## Effect of milk-derived extracellular vesicles on colon lipids in pre-IBD mice (negative-ion LC-MS)

Mice were made pre-IBD by chronic high-fat feeding plus antibiotics. Some of them were then treated with extracellular vesicles isolated from milk, which are studied as oral nanotherapeutics for gut disorders. Colon tissue from treated and untreated pre-IBD mice was compared by untargeted reverse-phase LC-MS lipidomics in negative ion mode.

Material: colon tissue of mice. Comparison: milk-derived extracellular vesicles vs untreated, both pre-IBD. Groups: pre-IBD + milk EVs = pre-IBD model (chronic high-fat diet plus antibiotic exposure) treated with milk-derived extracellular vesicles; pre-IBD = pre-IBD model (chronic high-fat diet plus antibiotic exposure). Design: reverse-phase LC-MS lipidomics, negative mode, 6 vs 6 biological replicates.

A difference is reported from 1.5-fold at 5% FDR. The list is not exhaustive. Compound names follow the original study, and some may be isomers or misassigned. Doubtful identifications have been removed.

Of 157 compounds compared, 1 was higher and 3 lower in “pre-IBD + milk EVs” than in “pre-IBD”.

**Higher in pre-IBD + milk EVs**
LPE 16:1: 1.5x, 6/6 agree, q=4e-06.

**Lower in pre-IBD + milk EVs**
PG 16:0_22:6: 1.7x, 6/6 agree, q=5e-07; FA 20:4: 1.7x, 6/6 agree, q=1e-06; PE 16:0_18:0: 1.7x, 6/6 agree, q=0.004.

Few lipids differ between treated and untreated pre-IBD colon. Free arachidonic acid, PG 16:0_22:6 and PE 16:0_18:0 are lower after vesicle treatment, and LPE 16:1 is higher.